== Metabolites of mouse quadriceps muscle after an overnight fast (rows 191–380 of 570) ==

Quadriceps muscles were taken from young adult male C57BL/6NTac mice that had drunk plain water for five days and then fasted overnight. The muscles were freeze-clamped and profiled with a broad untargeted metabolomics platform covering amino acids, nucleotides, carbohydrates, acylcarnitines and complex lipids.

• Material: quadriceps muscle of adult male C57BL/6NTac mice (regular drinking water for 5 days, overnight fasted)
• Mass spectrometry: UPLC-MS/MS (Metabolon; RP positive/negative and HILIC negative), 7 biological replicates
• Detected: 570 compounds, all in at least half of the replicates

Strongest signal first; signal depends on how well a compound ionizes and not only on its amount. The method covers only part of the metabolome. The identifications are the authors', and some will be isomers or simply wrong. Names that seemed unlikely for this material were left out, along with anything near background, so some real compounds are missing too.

{"rank": 191, "compound": "SM 18:2;O2/16:0 or SM 18:1;O2/16:1 (tentative)", "found_in": "7/7"}
{"rank": 192, "compound": "Acetylglycine", "found_in": "7/7"}
{"rank": 193, "compound": "DG 34:3 (tentative)", "found_in": "7/7"}
{"rank": 194, "compound": "PC P-16:0/16:0 (tentative)", "found_in": "7/7"}
{"rank": 195, "compound": "Phosphocreatine", "found_in": "7/7"}
{"rank": 196, "compound": "FA 20:3", "found_in": "7/7"}
{"rank": 197, "compound": "MG 18:2", "found_in": "7/7"}
{"rank": 198, "compound": "Guanidinoethyl sulfonate", "found_in": "7/7"}
{"rank": 199, "compound": "PS 18:0_18:1", "found_in": "7/7"}
{"rank": 200, "compound": "ADP", "found_in": "7/7"}
{"rank": 201, "compound": "Phosphoethanolamine", "found_in": "7/7"}
{"rank": 202, "compound": "CAR 22:6 (tentative)", "found_in": "7/7"}
{"rank": 203, "compound": "Stearoyl ethanolamide", "found_in": "7/7"}
{"rank": 204, "compound": "LPE 18:0", "found_in": "7/7"}
{"rank": 205, "compound": "Methylmalonic acid", "found_in": "6/7"}
{"rank": 206, "compound": "3-Hydroxyisobutyric acid", "found_in": "7/7"}
{"rank": 207, "compound": "PE 18:2_20:4 (tentative)", "found_in": "7/7"}
{"rank": 208, "compound": "N-Acetylserine", "found_in": "7/7"}
{"rank": 209, "compound": "PE 16:0_18:1", "found_in": "7/7"}
{"rank": 210, "compound": "Malonic acid", "found_in": "7/7"}
{"rank": 211, "compound": "DG 18:2_22:6 (tentative)", "found_in": "7/7"}
{"rank": 212, "compound": "PG 16:0_18:2", "found_in": "7/7"}
{"rank": 213, "compound": "3-Methyl-2-oxobutanoic acid", "found_in": "7/7"}
{"rank": 214, "compound": "PE 18:2_18:2 (tentative)", "found_in": "7/7"}
{"rank": 215, "compound": "N1-Methyl-4-pyridone-3-carboxamide", "found_in": "7/7"}
{"rank": 216, "compound": "SM 18:0;O2/16:0 (tentative)", "found_in": "7/7"}
{"rank": 217, "compound": "Arachidic acid", "found_in": "7/7"}
{"rank": 218, "compound": "CAR 17:0 (tentative)", "found_in": "7/7"}
{"rank": 219, "compound": "Glycerol 3-phosphate", "found_in": "7/7"}
{"rank": 220, "compound": "Heme", "found_in": "7/7"}
{"rank": 221, "compound": "CAR 10:0;OH", "found_in": "7/7"}
{"rank": 222, "compound": "CAR 12:1", "found_in": "7/7"}
{"rank": 223, "compound": "N-Acetylthreonine", "found_in": "7/7"}
{"rank": 224, "compound": "Oleoyl ethanolamide", "found_in": "7/7"}
{"rank": 225, "compound": "SM 38:1;O2 (tentative)", "found_in": "7/7"}
{"rank": 226, "compound": "SM 35:1;O2", "found_in": "7/7"}
{"rank": 227, "compound": "alpha-Tocopherol", "found_in": "7/7"}
{"rank": 228, "compound": "Ketoleucine", "found_in": "7/7"}
{"rank": 229, "compound": "CAR 20:2 (tentative)", "found_in": "7/7"}
{"rank": 230, "compound": "LPC 16:1 (tentative)", "found_in": "7/7"}
{"rank": 231, "compound": "Maltotriose", "found_in": "7/7"}
{"rank": 232, "compound": "Methionine sulfoxide", "found_in": "7/7"}
{"rank": 233, "compound": "Ribose 1-phosphate", "found_in": "7/7"}
{"rank": 234, "compound": "Thioproline", "found_in": "7/7"}
{"rank": 235, "compound": "Hypotaurine", "found_in": "7/7"}
{"rank": 236, "compound": "SM 18:1;O2/24:0", "found_in": "7/7"}
{"rank": 237, "compound": "PE P-16:0/18:2 (tentative)", "found_in": "7/7"}
{"rank": 238, "compound": "CAR 20:3 (tentative)", "found_in": "7/7"}
{"rank": 239, "compound": "ADP-ribose", "found_in": "7/7"}
{"rank": 240, "compound": "Pantetheine 4'-phosphate", "found_in": "7/7"}
{"rank": 241, "compound": "LPE P-16:0 (tentative)", "found_in": "7/7"}
{"rank": 242, "compound": "Sarcosine", "found_in": "7/7"}
{"rank": 243, "compound": "4-(Methylamino)butanoic acid", "found_in": "7/7"}
{"rank": 244, "compound": "2,4-Dihydroxybutanoic acid", "found_in": "7/7"}
{"rank": 245, "compound": "CAR 10:0", "found_in": "7/7"}
{"rank": 246, "compound": "1-Methylhistamine", "found_in": "7/7"}
{"rank": 247, "compound": "CAR 15:0 (tentative)", "found_in": "7/7"}
{"rank": 248, "compound": "Phenol sulfate", "found_in": "7/7"}
{"rank": 249, "compound": "DG 16:0_22:6 (tentative)", "found_in": "7/7"}
{"rank": 250, "compound": "3-Methyl-2-oxovaleric acid", "found_in": "7/7"}
{"rank": 251, "compound": "N-Acetylalanine", "found_in": "7/7"}
{"rank": 252, "compound": "LPE 16:0", "found_in": "7/7"}
{"rank": 253, "compound": "3-Hydroxy-3-methylglutaric acid", "found_in": "7/7"}
{"rank": 254, "compound": "DG 18:2_18:3 (tentative)", "found_in": "7/7"}
{"rank": 255, "compound": "PC P-16:0/18:1 (tentative)", "found_in": "7/7"}
{"rank": 256, "compound": "1,5-Anhydroglucitol", "found_in": "7/7"}
{"rank": 257, "compound": "Succinylcarnitine", "found_in": "7/7"}
{"rank": 258, "compound": "Mannitol or Sorbitol", "found_in": "7/7"}
{"rank": 259, "compound": "Uric acid", "found_in": "7/7"}
{"rank": 260, "compound": "Deoxycytidine", "found_in": "7/7"}
{"rank": 261, "compound": "Guanidoacetic acid", "found_in": "7/7"}
{"rank": 262, "compound": "FA 14:1", "found_in": "7/7"}
{"rank": 263, "compound": "EPA", "found_in": "7/7"}
{"rank": 264, "compound": "Glycerophosphoethanolamine", "found_in": "7/7"}
{"rank": 265, "compound": "5-Aminopentanoic acid", "found_in": "7/7"}
{"rank": 266, "compound": "2-Hydroxyglutaric acid", "found_in": "7/7"}
{"rank": 267, "compound": "FA 16:2", "found_in": "7/7"}
{"rank": 268, "compound": "CAR 3:0;DC", "found_in": "7/7"}
{"rank": 269, "compound": "Ribonic acid", "found_in": "7/7"}
{"rank": 270, "compound": "PI 16:0_20:4 (tentative)", "found_in": "7/7"}
{"rank": 271, "compound": "Adenine", "found_in": "7/7"}
{"rank": 272, "compound": "4-Guanidinobutanoic acid", "found_in": "7/7"}
{"rank": 273, "compound": "DG 18:1_20:4 (tentative)", "found_in": "7/7"}
{"rank": 274, "compound": "SM 37:1;O2 (tentative)", "found_in": "7/7"}
{"rank": 275, "compound": "Cys-Gly", "found_in": "7/7"}
{"rank": 276, "compound": "SM 18:1;O2/23:0 (tentative)", "found_in": "7/7"}
{"rank": 277, "compound": "CAR 10:1", "found_in": "7/7"}
{"rank": 278, "compound": "Nicotinamide N-oxide", "found_in": "7/7"}
{"rank": 279, "compound": "LPI 18:0", "found_in": "7/7"}
{"rank": 280, "compound": "FA 17:1", "found_in": "7/7"}
{"rank": 281, "compound": "1-Methyladenosine", "found_in": "7/7"}
{"rank": 282, "compound": "Hexanoylglycine", "found_in": "7/7"}
{"rank": 283, "compound": "Maleic acid", "found_in": "7/7"}
{"rank": 284, "compound": "Gulonic acid (tentative)", "found_in": "7/7"}
{"rank": 285, "compound": "CAR 22:5 (tentative)", "found_in": "7/7"}
{"rank": 286, "compound": "LPC 16:0 (tentative)", "found_in": "7/7"}
{"rank": 287, "compound": "gamma-Glu-Cys", "found_in": "7/7"}
{"rank": 288, "compound": "SM 18:1;O2/22:1 or SM 18:2;O2/22:0 or SM 16:1;O2/24:1 (tentative)", "found_in": "7/7"}
{"rank": 289, "compound": "Glycerophosphoglycerol", "found_in": "7/7"}
{"rank": 290, "compound": "Sphingosine", "found_in": "7/7"}
{"rank": 291, "compound": "N6-Carboxymethyllysine", "found_in": "7/7"}
{"rank": 292, "compound": "DG 18:0_20:4 (tentative)", "found_in": "7/7"}
{"rank": 293, "compound": "2-O-Methylascorbic acid", "found_in": "7/7"}
{"rank": 294, "compound": "LPE P-18:1 (tentative)", "found_in": "7/7"}
{"rank": 295, "compound": "Homocitrulline", "found_in": "7/7"}
{"rank": 296, "compound": "Galactitol", "found_in": "7/7"}
{"rank": 297, "compound": "Ethylmalonic acid", "found_in": "7/7"}
{"rank": 298, "compound": "Pro-Gly", "found_in": "7/7"}
{"rank": 299, "compound": "N-Monomethylarginine", "found_in": "7/7"}
{"rank": 300, "compound": "SM 33:1;O2 (tentative)", "found_in": "7/7"}
{"rank": 301, "compound": "S-Adenosylhomocysteine", "found_in": "7/7"}
{"rank": 302, "compound": "CDP-choline", "found_in": "7/7"}
{"rank": 303, "compound": "3-Ureidopropionic acid", "found_in": "7/7"}
{"rank": 304, "compound": "SM 18:1;O2/16:0;O", "found_in": "7/7"}
{"rank": 305, "compound": "Trigonelline", "found_in": "7/7"}
{"rank": 306, "compound": "Sulfate (tentative)", "found_in": "7/7"}
{"rank": 307, "compound": "PE 18:0_18:1", "found_in": "7/7"}
{"rank": 308, "compound": "SM 36:0;O2 (tentative)", "found_in": "7/7"}
{"rank": 309, "compound": "Nonadecanoic acid", "found_in": "7/7"}
{"rank": 310, "compound": "Benzoic acid", "found_in": "7/7"}
{"rank": 311, "compound": "Dihydroxyacetone phosphate", "found_in": "7/7"}
{"rank": 312, "compound": "N-Acetylglutamic acid", "found_in": "7/7"}
{"rank": 313, "compound": "Trimethylamine N-oxide", "found_in": "7/7"}
{"rank": 314, "compound": "LPE P-18:0 (tentative)", "found_in": "7/7"}
{"rank": 315, "compound": "N,N-Dimethylalanine", "found_in": "7/7"}
{"rank": 316, "compound": "MG 16:1 (tentative)", "found_in": "7/7"}
{"rank": 317, "compound": "Galactosylhydroxylysine", "found_in": "7/7"}
{"rank": 318, "compound": "4-Hydroxyphenyllactic acid", "found_in": "7/7"}
{"rank": 319, "compound": "PE P-18:0/18:1", "found_in": "7/7"}
{"rank": 320, "compound": "gamma-Glu-Thr", "found_in": "7/7"}
{"rank": 321, "compound": "gamma-Glu-Gln", "found_in": "7/7"}
{"rank": 322, "compound": "S-(1,2-Dicarboxyethyl)glutathione", "found_in": "7/7"}
{"rank": 323, "compound": "PC P-16:0/16:1 (tentative)", "found_in": "7/7"}
{"rank": 324, "compound": "MG 22:6", "found_in": "7/7"}
{"rank": 325, "compound": "N1-Methyl-2-pyridone-5-carboxamide", "found_in": "7/7"}
{"rank": 326, "compound": "N-Acetylglutamine", "found_in": "7/7"}
{"rank": 327, "compound": "LPE 18:2 (tentative)", "found_in": "6/7"}
{"rank": 328, "compound": "13-HODE or 9-HODE", "found_in": "7/7"}
{"rank": 329, "compound": "N-Methylproline", "found_in": "7/7"}
{"rank": 330, "compound": "N-Acetylmethionine", "found_in": "7/7"}
{"rank": 331, "compound": "Phenylacetylglycine", "found_in": "7/7"}
{"rank": 332, "compound": "Arabonic acid or Xylonic acid", "found_in": "7/7"}
{"rank": 333, "compound": "CAR 8:0;OH", "found_in": "7/7"}
{"rank": 334, "compound": "DG 18:1_18:1 (tentative)", "found_in": "6/7"}
{"rank": 335, "compound": "DG 18:1_18:3 (tentative)", "found_in": "7/7"}
{"rank": 336, "compound": "Guanosine", "found_in": "7/7"}
{"rank": 337, "compound": "Thymidine", "found_in": "7/7"}
{"rank": 338, "compound": "DG 18:0_22:6 (tentative)", "found_in": "7/7"}
{"rank": 339, "compound": "Orotic acid", "found_in": "7/7"}
{"rank": 340, "compound": "Argininosuccinic acid", "found_in": "7/7"}
{"rank": 341, "compound": "N-Methylalanine", "found_in": "7/7"}
{"rank": 342, "compound": "NMN", "found_in": "7/7"}
{"rank": 343, "compound": "LPE 18:1", "found_in": "7/7"}
{"rank": 344, "compound": "DG 16:0_18:3 (tentative)", "found_in": "7/7"}
{"rank": 345, "compound": "Tiglylcarnitine", "found_in": "7/7"}
{"rank": 346, "compound": "N5-Acetylornithine", "found_in": "7/7"}
{"rank": 347, "compound": "SM 18:1;O2/14:0 or SM 16:1;O2/16:0 (tentative)", "found_in": "7/7"}
{"rank": 348, "compound": "Pyridoxamine 5'-phosphate", "found_in": "7/7"}
{"rank": 349, "compound": "Gly-Val", "found_in": "7/7"}
{"rank": 350, "compound": "p-Cresol sulfate", "found_in": "7/7"}
{"rank": 351, "compound": "Imidazolelactic acid", "found_in": "7/7"}
{"rank": 352, "compound": "N-Acetylcarnosine", "found_in": "7/7"}
{"rank": 353, "compound": "4-Hydroxybutyric acid", "found_in": "7/7"}
{"rank": 354, "compound": "PG 18:0_18:1", "found_in": "7/7"}
{"rank": 355, "compound": "MG 14:0", "found_in": "7/7"}
{"rank": 356, "compound": "Azelaic acid", "found_in": "7/7"}
{"rank": 357, "compound": "Fructose", "found_in": "7/7"}
{"rank": 358, "compound": "N-Acetyltaurine", "found_in": "7/7"}
{"rank": 359, "compound": "Cer 42:3;O2 (tentative)", "found_in": "7/7"}
{"rank": 360, "compound": "3,4-Dihydroxybutyric acid", "found_in": "7/7"}
{"rank": 361, "compound": "gamma-Glu-Gly", "found_in": "6/7"}
{"rank": 362, "compound": "Adenylosuccinic acid", "found_in": "7/7"}
{"rank": 363, "compound": "3-Hydroxyadipic acid (tentative)", "found_in": "7/7"}
{"rank": 364, "compound": "LPI 20:4 (tentative)", "found_in": "7/7"}
{"rank": 365, "compound": "FA 22:1", "found_in": "7/7"}
{"rank": 366, "compound": "CAR 4:0;DC", "found_in": "7/7"}
{"rank": 367, "compound": "Mannonic acid (tentative)", "found_in": "7/7"}
{"rank": 368, "compound": "N-(ADP-ribosyl)-arginine (tentative)", "found_in": "7/7"}
{"rank": 369, "compound": "Mannose", "found_in": "7/7"}
{"rank": 370, "compound": "Glucosamine 6-phosphate", "found_in": "5/7"}
{"rank": 371, "compound": "CAR 20:0 (tentative)", "found_in": "7/7"}
{"rank": 372, "compound": "DG 16:0_20:4 (tentative)", "found_in": "7/7"}
{"rank": 373, "compound": "Kynurenine", "found_in": "7/7"}
{"rank": 374, "compound": "Spermine", "found_in": "7/7"}
{"rank": 375, "compound": "Fructoselysine", "found_in": "7/7"}
{"rank": 376, "compound": "Ophthalmic acid", "found_in": "7/7"}
{"rank": 377, "compound": "FAD", "found_in": "7/7"}
{"rank": 378, "compound": "N-Acetylarginine", "found_in": "7/7"}
{"rank": 379, "compound": "LPG 18:2 (tentative)", "found_in": "7/7"}
{"rank": 380, "compound": "Cystathionine", "found_in": "7/7"}